## HexCer 18:1;O2/20:0

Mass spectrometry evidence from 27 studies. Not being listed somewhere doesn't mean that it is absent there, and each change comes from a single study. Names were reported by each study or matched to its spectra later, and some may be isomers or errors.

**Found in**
• blood serum (Homo sapiens)	2 studies
• brain (Mus musculus)	2 studies
• HEK293T cells (Homo sapiens)	1 study
• colorectal tumor (Homo sapiens)	1 study
• blood plasma (Homo sapiens)	1 study
• NCI-H460 cells (Homo sapiens)	1 study
• HEC-1-B cells (Homo sapiens)	1 study
• breast milk (Homo sapiens)	1 study
• N/TERT-1 cells (Homo sapiens)	1 study
• 786-O xenograft tumor (Homo sapiens with Mus musculus)	1 study
• cerebral cortex (Homo sapiens)	1 study
• gastrocnemius muscle (Mus musculus)	1 study
• EO771 cells (Mus musculus)	1 study
• skin wound (Mus musculus)	1 study
• skin (Mus musculus)	1 study
• colon (Mus musculus)	1 study
• liver (Mus musculus)	1 study
• milk (Mus musculus)	1 study
• CD8-positive T cells (Mus musculus)	1 study
• embryonic stem cells (Mus musculus)	1 study
• kidney (Mus musculus)	1 study
• eye (Mus musculus)	1 study
• bone marrow-derived megakaryocytes (Mus musculus)	1 study
• cerebral cortex (Mus musculus)	1 study
• hippocampus (Mus musculus)	1 study
• blubber (Tursiops truncatus)	1 study

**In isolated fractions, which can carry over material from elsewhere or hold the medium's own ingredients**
• Huh7 cells, Golgi apparatus (Homo sapiens)	1 study

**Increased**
• Golgi fractions isolated from human Huh7 hepatoma cells; SGMS1 knockout vs wild type: 2.7x (n=5)
• kidneys of male C57BL/6J mice; ischemia-reperfusion injury (45 days) vs uninjured, young mice: 2.3x (n=3)
• kidneys of male C57BL/6J mice; ischemia-reperfusion injury (45 days) vs uninjured, aged mice: 3.4x (n=3)